Glu-Thr

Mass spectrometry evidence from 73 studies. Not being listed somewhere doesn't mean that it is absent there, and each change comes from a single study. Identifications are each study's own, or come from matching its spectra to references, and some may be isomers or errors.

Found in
* feces (Homo sapiens) [8 studies]
* feces (Mus musculus) [6 studies]
* liver (Mus musculus) [5 studies]
* colon contents (Mus musculus) [4 studies]
* intestinal contents (Cyprinus carpio) [2 studies]
* cecal contents (Gallus gallus) [2 studies]
* intestinal contents (Larimichthys crocea) [2 studies]
* colon (Mus musculus) [2 studies]
* intestinal contents (Mus musculus) [2 studies]
* cecal contents (Mus musculus) [2 studies]
* intestinal contents (Acrossocheilus fasciatus) [1 study]
* jejunal contents (Anas platyrhynchos) [1 study]
* whole body (Anopheles coluzzii with Plasmodium falciparum) [1 study]
* hemolymph (Apis mellifera) [1 study]
* fruiting body (Auricularia heimuer) [1 study]
* cultured cells (Auxenochlorella pyrenoidosa) [1 study]
* cultured cells (Bacillus siamensis) [1 study]
* whole larva (Bombyx mori) [1 study]
* rectal contents (Bos taurus) [1 study]
* rumen fluid (Bos taurus) [1 study]
* blood serum (Bos taurus) [1 study]
* feces (Bos taurus) [1 study]
* uterus (Capra hircus) [1 study]
* CHO cells (Cricetulus griseus) [1 study]
* mycelium (Cytospora chrysosperma) [1 study]
* gut (Eisenia fetida) [1 study]
* liver (Eleutheronema tetradactylum) [1 study]
* ileal contents (Gallus gallus) [1 study]
* intestinal contents (Gallus gallus) [1 study]
* cecum (Gallus gallus) [1 study]
* blood plasma (Homo sapiens) [1 study]
* urine (Homo sapiens) [1 study]
* colon (Homo sapiens) [1 study]
* mycelium (Kitasatospora aureofaciens) [1 study]
* colon (Macaca fascicularis) [1 study]
* duodenal contents (Mus musculus) [1 study]
* jejunal contents (Mus musculus) [1 study]
* ileal contents (Mus musculus) [1 study]
* feces (Mus musculus with Chlamydia muridarum) [1 study]
* blood serum (Mus musculus) [1 study]
* jejunum (Mus musculus) [1 study]
* gut contents (Mus musculus) [1 study]
* intestinal contents (Mus musculus with Escherichia coli) [1 study]
* NIH-3T3 cells (Mus musculus) [1 study]
* liver (Oncorhynchus mykiss) [1 study]
* cultured cells (Pseudomonas aeruginosa) [1 study]
* fruiting body (Tremella fuciformis) [1 study]
* fermented mung bean sour liquid (microbial community with Vigna radiata) [1 study]

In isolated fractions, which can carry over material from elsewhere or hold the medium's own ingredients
* cultured cells, culture medium (Akkermansia muciniphila) [1 study]
* cell suspension culture, soluble fraction (Arabidopsis thaliana) [1 study]
* flower, culture medium (Dendrobium officinale) [1 study]
* cultured cells, culture medium (Enterococcus faecium) [1 study]
* cultured cells, culture medium (Limosilactobacillus fermentum) [1 study]
* cultured cells, culture medium (Pseudarthrobacter oxydans) [1 study]

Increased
* Sphingomonas paucimobilis-conditioned vs uninoculated LB medium — LB broth culture supernatant for Sphingomonas paucimobilis — 1.6x (n=3)

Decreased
* oral live C. muridarum vs SPG control, day 7 — feces of female C57BL/6J mice — 5.5x (n=6)
* modified 30% cellulose fiber diet vs regular diet — liver of young male C57BL/6J mice — 1.6x (n=5)
* tetracycline vs saline — liver of male ICR mice — 2.8x (n=7)